**Terpene changes from veraison to harvest ripeness in Zaomeiguixiang table grape berries (Vitis vinifera)**

Berries of the strongly Muscat-flavoured, purple-red table grape Zaomeiguixiang were compared at harvest ripeness (EL38) and at the onset of colouring and softening (EL35). Monoterpene aroma compounds were measured in berry juice by headspace solid-phase microextraction GC-MS. Free and glycoside-bound forms are pooled.

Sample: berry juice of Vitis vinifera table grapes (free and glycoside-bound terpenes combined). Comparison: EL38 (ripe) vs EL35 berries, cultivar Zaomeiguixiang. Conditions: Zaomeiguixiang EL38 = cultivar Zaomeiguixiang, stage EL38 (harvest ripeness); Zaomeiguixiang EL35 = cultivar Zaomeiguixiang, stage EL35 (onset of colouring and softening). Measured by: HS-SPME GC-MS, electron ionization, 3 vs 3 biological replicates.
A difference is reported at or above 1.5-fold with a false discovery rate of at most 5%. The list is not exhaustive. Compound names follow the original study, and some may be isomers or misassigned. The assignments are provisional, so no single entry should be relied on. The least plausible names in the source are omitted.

Of 25 compounds tested, 20 were higher and 1 lower in “Zaomeiguixiang EL38” than in “Zaomeiguixiang EL35”.

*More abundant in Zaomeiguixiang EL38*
trans-Isogeraniol: 8.7x, 3/3 agree, q=2e-06; trans-Rose oxide: 8.7x, 3/3 agree, q=9e-07; Myrcene: 7.6x, 3/3 agree, q=9e-07; Nerol: 6.5x, 3/3 agree, q=2e-06; Phellandrene: 6.3x, 3/3 agree, q=2e-06; Linalool oxide (pyranoid): 4.7x, 3/3 agree, q=3e-06; cis-Citral: 4.7x, 3/3 agree, q=0.0001; cis-beta-Ocimene: 4.3x, 3/3 agree, q=4e-06; Terpinen-4-ol: 4x, 3/3 agree, q=4e-05; Geraniol: 4x, 3/3 agree, q=4e-05; Citronellol: 4x, 3/3 agree, q=1e-05; trans-beta-Ocimene: 3.8x, 3/3 agree, q=6e-06; (E,Z)-Allo-ocimene: 3.7x, 3/3 agree, q=6e-06.
Allo-ocimene: 3.6x, 3/3 agree, q=8e-06; Limonene: 3.2x, 3/3 agree, q=2e-05; Linalool: 3x, 3/3 agree, q=2e-05; Nerol oxide: 2.7x, 3/3 agree, q=0.0002; Geranial: 2.3x, 3/3 agree, q=0.001; Terpinolene: 2.1x, 3/3 agree, q=0.006; gamma-Terpinene: 1.7x, 3/3 agree, q=0.008.

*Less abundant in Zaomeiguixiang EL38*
trans-Linalool oxide (furanoid): 1.8x, 3/3 agree, q=0.008.

trans-Isogeraniol and trans-rose oxide rose most, each about 8.7-fold, with myrcene, nerol and phellandrene close behind. Linalool rose about threefold. trans-Linalool oxide (furanoid) decreased.